**Aged mouse kidney lipids 45 days after ischaemia-reperfusion injury versus uninjured, negative-ion LC-MS/MS**

In 12-month-old male C57BL/6J mice, one renal pedicle was clamped for 45 minutes and the kidney was collected 45 days later. These kidneys were compared with kidneys from unoperated mice of the same age. At this age the injured kidney develops tertiary lymphoid tissues and sustained inflammation and fibrosis. Lipids were measured by reverse-phase LC-MS/MS in negative ion mode.

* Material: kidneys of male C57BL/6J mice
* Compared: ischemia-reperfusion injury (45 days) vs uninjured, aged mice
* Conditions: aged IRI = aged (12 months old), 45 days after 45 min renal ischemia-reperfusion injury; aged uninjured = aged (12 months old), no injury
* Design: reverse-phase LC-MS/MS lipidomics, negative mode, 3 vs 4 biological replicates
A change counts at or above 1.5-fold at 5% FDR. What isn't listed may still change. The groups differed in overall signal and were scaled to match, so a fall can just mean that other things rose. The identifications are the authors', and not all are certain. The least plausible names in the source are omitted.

Of 207 compounds tested, 27 were higher and 47 lower in “aged IRI” than in “aged uninjured”.

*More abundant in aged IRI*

| Name | Fold | Replicates agreeing | q |
| --- | --- | --- | --- |
| HexCer 18:1;O2/18:0 | 9.6x | 3/3 | 5e-08 |
| HexCer 18:1;O2/16:0 | 4.5x | 3/3 | 1e-06 |
| HexCer 18:1;O2/24:1 | 3.7x | 3/3 | 7e-08 |
| HexCer 18:1;O2/20:0 | 3.4x | 3/3 | 1e-07 |
| PE 18:0_22:4 | 3.2x | 3/3 | 7e-08 |
| PS 18:0_22:4 | 3.2x | 3/3 | 1e-07 |
| PS 18:0_18:1 | 3.1x | 3/3 | 4e-06 |
| PE O-16:1/22:4 | 3.1x | 3/3 | 7e-08 |
| Hex3Cer 34:1;O2 | 2.9x | 3/3 | 1e-05 |
| PI 18:0_22:4 | 2.7x | 3/3 | 6e-07 |
| PE O-18:1/22:4 | 2.6x | 3/3 | 2e-07 |
| BMP 38:5 or PG 18:1_20:4 | 2.6x | 3/3 | 2e-07 |
| PC O-16:1/16:0 | 2.5x | 3/3 | 6e-07 |
| BMP 38:6 or PG 18:2_20:4 | 2.5x | 3/3 | 2e-07 |
| PC 18:0_22:4 | 2.4x | 3/3 | 6e-07 |
| HexCer 18:1;O2/22:0 | 2.4x | 3/3 | 1e-07 |
| BMP 42:10 or PG 20:4_22:6 | 2.4x | 3/3 | 7e-06 |
| HexCer 18:1;O2/23:0 | 2.1x | 3/3 | 6e-07 |
| SM 18:1;O2/18:0 | 2x | 3/3 | 6e-07 |
| PC O-18:1/18:1 | 1.8x | 3/3 | 4e-06 |
| PC O-16:0/16:1 | 1.8x | 3/3 | 4e-05 |
| PC O-16:0/16:0 | 1.8x | 3/3 | 4e-05 |
| SM 34:0;O2 | 1.7x | 3/3 | 4e-06 |
| PC 16:0_16:1 | 1.6x | 3/3 | 3e-06 |
| PC 15:0_16:0 | 1.6x | 3/3 | 4e-06 |
| PS 18:0_22:5 | 1.6x | 3/3 | 7e-07 |
| Behenic acid | 1.5x | 3/3 | 7e-06 |

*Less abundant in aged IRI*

| Compound | Fold | Replicates agreeing | q |
| --- | --- | --- | --- |
| PS 16:0_22:6 | 4.2x | 3/3 | 7e-08 |
| PG 16:0_22:6 | 3.8x | 3/3 | 3e-05 |
| PI 16:0_22:6 | 3.7x | 3/3 | 2e-07 |
| PS 38:7 | 3.4x | 3/3 | 1e-06 |
| PS 16:0_20:4 | 3x | 3/3 | 2e-07 |
| PG 16:0_18:2 | 3x | 3/3 | 3e-06 |
| PI 38:7 | 3x | 3/3 | 1e-05 |
| PC O-18:1/22:6 | 3x | 3/3 | 3e-06 |
| PI 34:3 | 2.9x | 3/3 | 2e-06 |
| PG 16:0_16:0 | 2.6x | 3/3 | 0.0004 |
| SM 40:0;O2 | 2.5x | 3/3 | 1e-05 |
| PC 18:0_22:6 | 2.4x | 3/3 | 4e-07 |
| PI 18:0_22:6 | 2.4x | 3/3 | 6e-07 |
| PE O-18:2/22:6 | 2.3x | 3/3 | 2e-07 |
| PG 16:0_18:1 | 2.3x | 3/3 | 2e-07 |
| PE 17:0_20:4 | 2.2x | 3/3 | 4e-06 |
| Cer 18:1;O2/24:0 | 2.2x | 3/3 | 2e-05 |
| PE 16:0_20:5 | 2.1x | 3/3 | 6e-06 |
| PE 18:0_20:5 | 2.1x | 3/3 | 6e-07 |
| PS 18:1_18:2 | 2.1x | 3/3 | 1e-05 |
| PG 16:0_16:1 | 2x | 3/3 | 6e-05 |
| PE 17:0_22:6 | 2x | 3/3 | 4e-05 |
| PS 16:0_18:2 | 2x | 3/3 | 6e-05 |
| PE 18:1_20:4 | 2x | 3/3 | 9e-07 |
| SM 18:2;O2/24:0 | 2x | 3/3 | 4e-06 |
| PE 16:0_22:6 | 2x | 3/3 | 2e-06 |
| PC 18:2_22:6 | 1.9x | 3/3 | 9e-06 |
| PI 16:0_20:3 | 1.9x | 3/3 | 0.0007 |
| PE O-18:1/22:6 | 1.9x | 3/3 | 3e-06 |
| SM 18:1;O2/23:0 | 1.9x | 3/3 | 2e-05 |
| PE 16:0_16:0 | 1.8x | 3/3 | 8e-06 |
| PC O-18:0/22:6 | 1.8x | 3/3 | 4e-05 |
| PS 18:1_22:6 | 1.8x | 3/3 | 2e-05 |
| PG 16:0_20:4 | 1.7x | 3/3 | 0.0001 |
| PE 18:2_18:2 | 1.7x | 3/3 | 2e-05 |
| PI 16:0_18:2 | 1.7x | 3/3 | 5e-05 |
| PE 18:1_18:2 | 1.7x | 3/3 | 0.0002 |
| PE 16:0_20:4 | 1.7x | 3/3 | 6e-06 |
| SM 18:2;O2/16:0 | 1.7x | 3/3 | 0.0004 |
| PC 16:0_22:6 | 1.6x | 3/3 | 4e-05 |
| SHexCer 34:1;O3 | 1.6x | 3/3 | 0.0004 |
| PI 18:0_20:3 | 1.6x | 3/3 | 0.001 |
| PE 16:1_20:4 | 1.6x | 3/3 | 0.002 |
| LPI 20:4 | 1.6x | 3/3 | 0.002 |
| SM 39:1;O2 | 1.5x | 3/3 | 0.0004 |
| SHexCer 18:1;O2/16:0 | 1.5x | 3/3 | 0.003 |
| PC 18:1_22:6 | 1.5x | 3/3 | 0.0004 |

A series of hexosylceramides rises strongly, led by HexCer 18:1;O2/18:0, together with 22:4-containing PE, PS, PI and PC species and several ether-linked PCs. Most phospholipids with 22:6 chains, 16:0-containing phosphatidylglycerols, very-long-chain sphingomyelins and Cer 18:1;O2/24:0 fall. The injured tissue contains fibrosis and immune-cell aggregates, so part of the pattern likely reflects changed cell composition.